== Human whole-blood metabolites at 58 versus 10 hours of fasting ==

Healthy young adult volunteers fasted for up to 58 hours, taking only calorie-free drinks. Whole blood was drawn from the same people in the morning at 10 and 58 hours. It was quenched immediately in cold methanol and analysed by hydrophilic-interaction LC-MS in negative ion mode. Ophthalmic acid is a glutathione analogue that is built from 2-aminobutyrate in place of cysteine.

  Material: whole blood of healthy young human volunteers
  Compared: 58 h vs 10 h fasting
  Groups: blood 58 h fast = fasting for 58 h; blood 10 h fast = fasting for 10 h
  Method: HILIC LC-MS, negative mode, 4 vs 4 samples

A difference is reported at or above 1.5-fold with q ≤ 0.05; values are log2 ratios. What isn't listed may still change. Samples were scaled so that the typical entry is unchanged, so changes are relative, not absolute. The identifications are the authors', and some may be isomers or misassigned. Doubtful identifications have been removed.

Of 83 compounds compared, 9 were higher and 2 lower in “blood 58 h fast” than in “blood 10 h fast”.

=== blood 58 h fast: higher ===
  6-Phosphogluconic acid; +5.3, q=5e-06
  2-Oxobutanoic acid; +3.3, q=2e-05
  2-Oxoglutaric acid; +3.1, q=7e-05
  2-Hydroxybutyric acid; +1.7, q=0.003
  3-Methyl-2-oxobutanoic acid; +1.3, q=0.0005
  Ophthalmic acid; +1.3, q=4e-05
  Ketoleucine; +1.3, q=0.004
  Leucine; +0.7, q=0.007
  3-Hydroxybutyric acid; +0.6, q=0.02

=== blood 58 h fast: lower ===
  Chenodeoxycholic acid; -4.5, q=0.001
  Glycochenodeoxycholic acid; -2.4, q=0.02

Along with the ketone body 3-hydroxybutyrate and leucine, the branched-chain keto acids, 2-oxobutanoate and 2-hydroxybutyrate rise. Ophthalmic acid and 6-phosphogluconate increase as well. Chenodeoxycholate and its glycine conjugate both fall.